== Metabolites in the hindgut of Yellow River carp challenged with Aeromonas hydrophila, negative-ion HILIC ==

Yellow River carp (Cyprinus carpio haematopterus) were fed a basal control diet and then challenged with Aeromonas hydrophila, a Gram-negative bacterium that causes haemorrhagic septicaemia and enteritis in freshwater fish. Hindgut tissue was sampled and profiled by untargeted HILIC LC-MS/MS in negative-ion mode. The study asks whether dietary emodin, an anthraquinone used as an immunostimulant, changes how the gut responds to this infection.

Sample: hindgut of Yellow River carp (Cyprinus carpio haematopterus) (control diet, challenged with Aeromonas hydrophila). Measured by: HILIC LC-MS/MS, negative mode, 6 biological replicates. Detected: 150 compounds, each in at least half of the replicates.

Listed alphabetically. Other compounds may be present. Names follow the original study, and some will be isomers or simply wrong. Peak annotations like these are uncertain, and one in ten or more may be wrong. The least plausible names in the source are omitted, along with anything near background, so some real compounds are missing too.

  12,13-DiHOME
  13-HODE
  2-Methylbutyrylglycine
  2-Oxobutanoic acid
  3-Hydroxybutyric acid
  3-Hydroxyisovaleric acid
  3-Methyl-2-oxovaleric acid
  4-Hydroxybenzoic acid
  5-Hydroxyindoleacetic acid
  Adenine
  Adenosine
  Ala-Ala
  Ala-Asp
  Ala-Gly
  Ala-Ile
  Ala-Leu
  Ala-Phe
  Allantoin
  Arachidonic acid
  Arg-Tyr
  Argininosuccinic acid
  Asn-Asp
  Asn-Phe
  Asn-Val
  Asp-Asp
  Asp-Phe
  Asp-Tyr
  Asp-Val
  Biliverdin
  Caproic acid
  Carnosine
  Chenodeoxycholic acid
  Cholic acid
  cis-Aconitic acid
  Creatinine
  Deoxycholic acid
  Deoxycytidine
  Deoxyinosine
  Deoxyuridine
  EPA
  FA 16:1
  FA 20:1
  FA 20:2
  FA 22:4
  FA 22:6
  FA 24:1
  Fructose
  Fumaric acid
  gamma-Glu-Glu
  Gln-Asp
  Gln-Ile
  Glu-Arg
  Glu-Leu
  Glu-Met
  Glucose
  Glucose 1-phosphate
  Glutamic acid
  Glutamine
  Glutaric acid
  Gly-Arg
  Gly-His
  Gly-Hyp
  Gly-Leu
  Gly-Phe
  Gly-Tyr
  Gly-Val
  Glyceric acid
  Glycerol 3-phosphate
  Glycerophosphoethanolamine
  GMP
  Guanosine
  His-Gln
  His-Leu
  His-Thr
  His-Val
  Histidine
  Hydroxyisocaproic acid
  Hypoxanthine
  Ile-Asp
  Ile-Lys
  Ile-Met
  Ile-Ser
  IMP
  Indolelactic acid
  Inosine
  Kynurenic acid
  Lactic acid
  Leu-Phe
  Leu-Trp
  Leu-Val
  Leucine
  LPA 16:0
  LPA 18:1
  LPE 18:1
  Lys-Gln
  Lys-Glu
  Malic acid
  Met-Asp
  Met-Gly
  Met-Ser
  Met-Thr
  Methionine
  myo-Inositol
  Myristic acid
  N-Acetylaspartic acid
  N-Acetylglucosamine
  N-Acetylhistidine
  N-Acetylleucine
  N-Acetylmethionine
  N-Acetylneuraminic acid
  N-Acetylphenylalanine
  N-Acetyltyrosine
  N-Acetylvaline
  N-Lactoyl-phenylalanine
  N2,N2-Dimethylguanosine
  Oleic acid
  Ophthalmic acid
  Palmitic acid
  Pantothenic acid
  PE 16:0_20:4
  Phe-Ala
  Phe-Gln
  Phe-Glu
  Phe-Phe
  Phenyllactic acid
  Phosphate
  PI 16:0_20:3
  PI 18:0_20:4
  PI 18:0_22:6
  Pro-Gly
  Pro-Ile
  Pro-Leu
  Pseudouridine
  Pyroglutamic acid
  Pyruvic acid
  Ribose
  Ser-Ala
  Taurine
  Taurochenodeoxycholic acid
  Taurocholic acid
  Thr-Leu
  Thymidine
  Tyr-Ala
  Tyr-Ile
  UDP-glucose
  UDP-N-acetylglucosamine
  Uric acid
  Val-Phe
  Val-Val
  Xanthine

Bile-derived compounds are present, including taurocholic and taurochenodeoxycholic acid and the secondary bile acid deoxycholic acid. Polyunsaturated fatty acids such as arachidonic acid, EPA and FA 22:6 were detected together with the oxidized linoleate products 13-HODE and 12,13-DiHOME. Many dipeptides and microbial-type aromatic acids (phenyllactic, indolelactic) point to a contribution from gut contents.